Serum metabolites across sham, ovariectomized and Rhizoma Drynariae flavonoid-treated ovariectomized rats (negative mode)

Female Sprague-Dawley rats were either sham-operated or ovariectomized. Removing the ovaries causes estrogen deficiency and bone loss that models postmenopausal osteoporosis. One ovariectomized group received total flavonoids of Rhizoma Drynariae, a Chinese herbal bone remedy, at 67.5 mg/kg per day, and serum was profiled by untargeted LC-MS in negative ion mode.

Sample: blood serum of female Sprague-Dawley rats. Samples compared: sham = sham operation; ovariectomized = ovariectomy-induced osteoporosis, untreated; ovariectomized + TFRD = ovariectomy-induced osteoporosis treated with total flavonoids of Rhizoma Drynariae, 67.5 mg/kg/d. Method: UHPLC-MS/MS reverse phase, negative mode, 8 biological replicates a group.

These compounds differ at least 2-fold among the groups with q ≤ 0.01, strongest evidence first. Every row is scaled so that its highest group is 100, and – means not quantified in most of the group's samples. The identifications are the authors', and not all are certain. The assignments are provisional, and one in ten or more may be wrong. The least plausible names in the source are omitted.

Glycochenodeoxycholic acid — sham = 87, ovariectomized = 9, ovariectomized + TFRD = 100
3-(3-Hydroxyphenyl)propanoic acid — sham = 100, ovariectomized = 11, ovariectomized + TFRD = 44
S1P — sham = 25, ovariectomized = 100, ovariectomized + TFRD = 91
Adenine — sham = 35, ovariectomized = 100, ovariectomized + TFRD = 50
Phenylacetylglutamine — sham = 37, ovariectomized = 100, ovariectomized + TFRD = 35
Malic acid — sham = 100, ovariectomized = 40, ovariectomized + TFRD = 68

Glycochenodeoxycholic acid is low in ovariectomized rats and similarly high in sham and treated animals. The microbial phenolic 3-(3-hydroxyphenyl)propanoic acid peaks in sham, while phenylacetylglutamine, adenine and sphingosine-1-phosphate are highest after ovariectomy.